Serum metabolites in haemodialysis patients with end-stage renal disease compared with healthy adults (positive-mode LC-MS)

Serum from patients on maintenance haemodialysis, drawn shortly before a session, was compared with serum from healthy volunteers sampled at routine physical examinations, using untargeted reverse-phase LC-MS in positive ion mode. Trimethylamine N-oxide (TMAO) is made in the liver from trimethylamine, which gut bacteria release from dietary choline and carnitine, and the kidneys excrete it. Acylcarnitines are carnitine esters of fatty acids that are also cleared by the kidney.

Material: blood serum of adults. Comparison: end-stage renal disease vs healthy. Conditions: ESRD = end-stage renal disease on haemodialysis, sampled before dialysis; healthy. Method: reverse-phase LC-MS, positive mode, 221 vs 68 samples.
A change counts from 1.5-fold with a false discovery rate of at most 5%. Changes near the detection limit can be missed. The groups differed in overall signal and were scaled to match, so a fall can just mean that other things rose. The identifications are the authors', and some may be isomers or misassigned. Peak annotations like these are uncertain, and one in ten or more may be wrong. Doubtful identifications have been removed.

Of 73 compounds tested, 24 were higher and 6 lower in “ESRD” than in “healthy”.

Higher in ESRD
Trimethylamine N-oxide: 29x
CAR 8:1: 11x
CAR 10:2: 10x
CAR 4:0: 9.6x
CAR 5:1: 9.3x
CAR 2:0: 9.1x
CAR 5:0: 8.6x
CAR 3:0: 6.8x
Homocysteine: 5.2x
CAR 10:1: 4.7x
CAR 6:0: 4x
CAR 8:0: 3.7x
CAR 14:2: 2.8x
CAR 14:1: 2.6x
CAR 12:0: 2.4x
CAR 10:0: 2.3x
CAR 4:1: 2.2x
CAR 12:1: 2.1x
Kynurenine: 2x
CAR 14:0: 1.8x
CAR 18:1: 1.8x
CAR 16:0: 1.8x
CAR 18:0: 1.8x
CAR 16:2: 1.6x

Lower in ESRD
CAR 4:0;OH: 2.5x
LPC O-16:1: 1.8x
LPC O-18:0: 1.7x
LPC O-16:0: 1.6x
Indole-3-propionic acid: 1.6x
LPC O-18:1: 1.5x

TMAO shows the largest rise, about 29-fold, followed by short- and medium-chain acylcarnitines such as CAR 8:1, CAR 10:2, butyrylcarnitine (CAR 4:0) and acetylcarnitine (CAR 2:0), each up roughly 9- to 11-fold. Homocysteine and kynurenine are also higher. Indole-3-propionic acid, a gut-bacterial tryptophan product, and several ether-linked LPCs are lower. Patients and controls were sampled in different settings, and dialysis treatment and supplements may also affect carnitine levels.